**Metabolites detected in leaves of Piper sarmentosum (positive-ion LC-MS)**

Piper sarmentosum is a medicinal plant of the pepper family known for amide alkaloids such as piperlongumine. Leaves from plants grown for four years were freeze-dried, extracted in cold 70% methanol and profiled by untargeted reverse-phase LC-MS/MS in positive-ion mode.

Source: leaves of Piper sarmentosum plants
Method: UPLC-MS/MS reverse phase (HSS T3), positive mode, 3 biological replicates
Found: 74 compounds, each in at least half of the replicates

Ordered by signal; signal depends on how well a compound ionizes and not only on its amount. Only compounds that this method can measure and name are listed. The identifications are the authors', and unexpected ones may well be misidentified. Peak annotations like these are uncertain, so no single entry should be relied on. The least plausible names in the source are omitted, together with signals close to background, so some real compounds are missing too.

| Compound | Found in |
| --- | --- |
| Raffinose | 3/3 |
| Pheophorbide A | 3/3 |
| Phytosphingosine | 3/3 |
| Moupinamide | 3/3 |
| Adenosine | 3/3 |
| 4-Hydroxycinnamic acid | 3/3 |
| Met-Tyr | 3/3 |
| LPC 18:3 | 3/3 |
| LPC 16:0 | 3/3 |
| LPC 18:1 | 3/3 |
| 3,4,5-Trimethoxycinnamic acid | 3/3 |
| Choline | 3/3 |
| Tyrosine | 3/3 |
| Leucine | 3/3 |
| Methionine | 3/3 |
| Methionine sulfoxide | 3/3 |
| 2-Phenylethanol | 3/3 |
| Urea | 3/3 |
| Pipericine | 3/3 |
| Mannose 6-phosphate | 3/3 |
| Trigonelline | 3/3 |
| Thymidine | 3/3 |
| Glutamic acid | 3/3 |
| MGDG 18:3_18:3 | 3/3 |
| Tyramine | 3/3 |
| Nicotianamine | 3/3 |
| Phenylacetic acid | 3/3 |
| Ferulic acid | 3/3 |
| Sphinganine | 3/3 |
| PC 18:2_18:3 | 3/3 |
| Asparagine | 3/3 |
| Piperlonguminine | 3/3 |
| S-Adenosylmethionine | 3/3 |
| Coniferyl aldehyde | 3/3 |
| Phosphocholine | 3/3 |
| Nicotinamide | 3/3 |
| Met-Trp | 3/3 |
| Adenine | 3/3 |
| Apigenin | 3/3 |
| Arginine | 3/3 |
| Glutamine | 3/3 |
| Vanillin | 3/3 |
| Sinapic acid | 3/3 |
| Cinnamic acid | 3/3 |
| Ser-Phe | 3/3 |
| Thr-Phe | 3/3 |
| Allantoic acid | 3/3 |
| Phe-Leu | 3/3 |
| MG 18:2 | 3/3 |
| Guanosine | 3/3 |
| LPC 18:2 | 3/3 |
| Pipecolic acid | 3/3 |
| Guanine | 3/3 |
| AMP | 3/3 |
| Met-Thr | 3/3 |
| MG 16:0 | 3/3 |
| 3,4-Dihydroxybenzaldehyde | 3/3 |
| Met-Met | 3/3 |
| Fumaric acid | 3/3 |
| PC 18:3_18:3 | 3/3 |
| PE 18:2_18:2 | 3/3 |
| Citric acid | 3/3 |
| Aspartic acid | 3/3 |
| Tyr-Val | 3/3 |
| Quinic acid | 3/3 |
| Uracil | 3/3 |
| gamma-Glu-Cys | 3/3 |
| Pyroglutamic acid | 2/3 |
| Pro-Ile | 3/3 |
| PA 16:0_18:2 | 3/3 |
| Trp-His | 3/3 |
| 2-Hydroxyglutaric acid | 3/3 |
| Trp-Gly | 3/3 |
| 1-Cinnamoylpiperidine | 3/3 |

Raffinose and the chlorophyll catabolite pheophorbide a give the strongest signals; pheophorbide a can also arise from chlorophyll during sample handling. The chloroplast galactolipid MGDG 18:3_18:3 is detected, and Piper amides such as moupinamide, pipericine and piperlonguminine appear at lower intensity.